Title: Seed metabolites of vegetable versus grain faba bean cultivars at 45 days after anthesis (negative-ion LC-MS)

Seeds of the vegetable faba bean TongCanXian No.7 and the grain faba bean QiDou No.2 were harvested at 45 days after flowering from plants grown at the same site. Metabolites were profiled by untargeted reverse-phase LC-MS in negative-ion mode. By this stage seeds are moving toward maturation and accumulating storage and protective compounds.

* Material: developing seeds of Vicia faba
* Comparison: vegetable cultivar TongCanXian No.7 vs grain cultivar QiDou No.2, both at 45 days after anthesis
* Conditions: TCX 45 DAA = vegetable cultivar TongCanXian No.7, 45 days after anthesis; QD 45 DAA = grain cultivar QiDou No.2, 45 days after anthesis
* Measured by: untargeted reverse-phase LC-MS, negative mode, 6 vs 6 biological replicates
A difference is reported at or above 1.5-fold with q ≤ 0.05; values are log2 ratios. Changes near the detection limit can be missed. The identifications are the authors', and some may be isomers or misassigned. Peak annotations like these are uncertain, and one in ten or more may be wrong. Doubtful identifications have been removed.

Of 28 compounds tested, 5 were higher and 8 lower in “TCX 45 DAA” than in “QD 45 DAA”.

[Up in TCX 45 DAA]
metabolite	log2_fold_change
Tyrosine	+1.8
Gluconic acid	+1.6
Histidine	+1.4
Glu-Arg	+1.2
Malic acid	+1.0

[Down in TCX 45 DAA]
molecule	log2_fold_change
Allantoic acid	-3.4
PA 16:0_18:1	-2.9
Stachyose	-2.3
PA 18:1_18:3	-1.9
PA 18:2_18:3	-1.7
Raffinose	-1.6
PA 16:0_18:2	-1.5
Vicine	-0.7

TongCanXian No.7 seeds have less stachyose, raffinose and allantoic acid than QiDou No.2. They have more tyrosine and histidine. Much of this difference mirrors the change in QiDou No.2 between 30 and 45 days, so it largely reflects QiDou No.2 seeds being further along in maturation at the same age rather than a separate cultivar-specific pathway.